# Serum metabolites in adult sepsis with carbapenem-susceptible Klebsiella pneumoniae versus culture-negative sepsis

This compares serum from adults with sepsis caused by carbapenem-susceptible Klebsiella pneumoniae against serum from adults with sepsis whose cultures were negative. All samples were taken at sepsis diagnosis. The Klebsiella patients had spent at least 48 hours in intensive care and acquired the infection after admission. Metabolites were measured by widely targeted LC-MS/MS in positive and negative ion modes.

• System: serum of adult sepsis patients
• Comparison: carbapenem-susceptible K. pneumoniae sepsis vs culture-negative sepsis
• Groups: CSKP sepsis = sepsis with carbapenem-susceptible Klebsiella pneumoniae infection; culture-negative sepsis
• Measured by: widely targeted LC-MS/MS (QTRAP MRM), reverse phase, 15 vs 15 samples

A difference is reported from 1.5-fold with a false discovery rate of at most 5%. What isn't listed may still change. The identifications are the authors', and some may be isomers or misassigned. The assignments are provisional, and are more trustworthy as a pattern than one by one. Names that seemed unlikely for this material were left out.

Of 226 compounds tested, 25 were higher and 19 lower in “CSKP sepsis” than in “culture-negative sepsis”.

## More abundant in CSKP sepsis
Compound	Factor	Consistent replicates	q
Indoxyl sulfate	15-fold	14/15	0.003
3-Hydroxyhippuric acid	3.4-fold	12/15	0.006
4-Hydroxyhippuric acid	3.1-fold	12/15	0.02
N-Lactoyl-phenylalanine	3-fold	15/15	3e-05
Glucuronic acid	2.7-fold	14/14	0.0004
N-Acetylthreonine	2.7-fold	13/15	0.0002
5'-Methylthioadenosine	2.6-fold	15/15	1e-05
4-Hydroxyphenylacetic acid	2.4-fold	13/14	0.0001
FA 20:2	2.4-fold	2/2	0.04
Gluconic acid	2.3-fold	11/15	0.02
Pseudouridine	2.1-fold	15/15	0.0004
S-Adenosylhomocysteine	2-fold	13/15	0.005
3-Methoxy-4-hydroxyphenylglycol sulfate	2-fold	14/15	0.003
N4-Acetylcytidine	2-fold	12/15	0.005
Hippuric acid	2-fold	13/15	0.02
5-Methyluridine	1.9-fold	13/14	0.01
Pro-Hyp	1.9-fold	13/15	0.005
Homocitrulline	1.8-fold	13/15	0.03
N1,N8-Diacetylspermidine	1.7-fold	12/15	0.005
N-Acetylphenylalanine	1.7-fold	15/15	0.0009
N2,N2-Dimethylguanosine	1.7-fold	14/15	0.005
Hydroxyphenyllactic acid	1.6-fold	13/15	0.009
N-Acetyltyrosine	1.6-fold	14/14	0.0004
gamma-Glu-Phe	1.5-fold	15/15	3e-05
1-Methyladenosine or N6-Methyladenosine	1.5-fold	15/15	0.003

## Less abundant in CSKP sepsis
Name	Factor	Consistent replicates	q
Azelaic acid	4.1-fold	12/15	0.0004
LPA 16:0	3.1-fold	15/15	4e-06
CAR 18:0	2.7-fold	15/15	3e-07
LPC O-16:1	2.6-fold	15/15	0.0006
LPC O-18:0	2.4-fold	13/15	0.009
LPC 22:6	2.2-fold	15/15	6e-05
LPC 17:0	2.2-fold	13/15	0.001
Leu-Ala	2-fold	15/15	0.03
CAR 16:0	1.9-fold	15/15	5e-07
LPC O-16:0	1.9-fold	12/15	0.01
LPC 16:0	1.9-fold	15/15	0.0001
LPC 20:4	1.8-fold	15/15	0.002
Hypoxanthine	1.7-fold	15/15	0.002
CAR 18:1	1.7-fold	15/15	0.0004
LPC 22:5	1.6-fold	15/15	0.001
LPE 16:0	1.6-fold	12/15	0.02
Taurine	1.6-fold	13/15	0.03
Aspartic acid	1.6-fold	12/15	0.03
LPC 15:0	1.5-fold	11/15	0.04

Several compounds are higher with Klebsiella infection: gut microbial products of aromatic amino acids (indoxyl sulfate, hippuric and hydroxyhippuric acids, 4-hydroxyphenylacetic acid) and modified nucleosides from RNA turnover (pseudouridine, N2,N2-dimethylguanosine). Both groups of compounds are also cleared by the kidney. Lysophosphatidylcholines, including ether-linked forms, and long-chain acylcarnitines are lower. The groups differ in ICU course and treatment, so kidney function, drugs and severity may contribute alongside the infection itself.